Positive-mode metabolites in mouse C2C12 myotubes after 4 hours of 20 µM resveratrol versus untreated

Myotubes derived from the C2C12 mouse myoblast line were treated with resveratrol, a plant polyphenol studied for its metabolic effects, for four hours and compared with untreated myotubes. Polar metabolites were measured by hydrophilic-interaction LC-MS with positive ionization.

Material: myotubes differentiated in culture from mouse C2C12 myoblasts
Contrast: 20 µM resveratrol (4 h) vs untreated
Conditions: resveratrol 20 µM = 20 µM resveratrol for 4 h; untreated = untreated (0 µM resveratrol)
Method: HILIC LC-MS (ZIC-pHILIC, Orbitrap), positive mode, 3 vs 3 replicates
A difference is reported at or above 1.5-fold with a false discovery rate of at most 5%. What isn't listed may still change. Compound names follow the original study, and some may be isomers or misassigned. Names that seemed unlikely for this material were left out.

Of 71 compounds compared, none was higher and 1 lower in “resveratrol 20 µM” than in “untreated”.

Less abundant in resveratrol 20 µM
Diphosphoglyceric acid: 2×, 3/3 agree, q=0.02.

At this dose few polar metabolites pass the test for change; diphosphoglyceric acid (bisphosphoglycerate), a glycolytic intermediate, falls about twofold.